# Metabolite changes in rat lower esophagus with surgically induced reflux esophagitis (positive mode)

Male Wistar rats underwent partial cardia muscle incision with partial pylorus ligation to cause reflux of gastric and duodenal contents and esophagitis. Sham controls had laparotomy and suture only. Both received saline by gavage twice daily for 14 days, and lower esophageal tissue was analysed by untargeted LC-MS in positive mode.

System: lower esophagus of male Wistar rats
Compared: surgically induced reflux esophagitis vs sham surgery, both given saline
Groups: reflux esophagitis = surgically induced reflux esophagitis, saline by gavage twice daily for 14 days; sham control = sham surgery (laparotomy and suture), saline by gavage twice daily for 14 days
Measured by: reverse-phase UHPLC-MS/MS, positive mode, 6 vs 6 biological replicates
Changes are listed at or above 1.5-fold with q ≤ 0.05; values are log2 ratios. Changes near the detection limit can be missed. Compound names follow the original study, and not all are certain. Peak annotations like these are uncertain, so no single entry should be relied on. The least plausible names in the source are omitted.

Of 75 compounds tested, 4 were higher and 4 lower in “reflux esophagitis” than in “sham control”.

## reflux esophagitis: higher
IMP; +1.5, 6/6 agree, q=0.02
Carnosine; +0.9, 6/6 agree, q=0.02
CAR 8:0; +0.8, 6/6 agree, q=0.04
CAR 18:1; +0.8, 6/6 agree, q=0.03

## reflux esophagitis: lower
N-Acetylneuraminic acid; -1.3, 6/6 agree, q=0.02
Cytidine; -1.0, 6/6 agree, q=0.009
LPC 22:5; -0.7, 6/6 agree, q=0.02
Riboflavin; -0.6, 6/6 agree, q=0.03

IMP, carnosine and the acylcarnitines CAR 8:0 and CAR 18:1 are higher with reflux esophagitis, while N-acetylneuraminic acid, cytidine and riboflavin are lower. The model surgery cuts into the cardia muscle, and the sampled segment includes the muscle layers. Shifts in muscle-rich metabolites such as carnosine may therefore partly reflect differences in tissue make-up.